**Tetrahydrocortisone**

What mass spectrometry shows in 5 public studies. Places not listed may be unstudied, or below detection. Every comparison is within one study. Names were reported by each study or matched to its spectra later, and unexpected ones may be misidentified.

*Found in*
  urine (Homo sapiens): 3 studies
  feces (Homo sapiens): 2 studies

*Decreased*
  chronic kidney disease vs healthy [human urine]: 2.2× (n=9)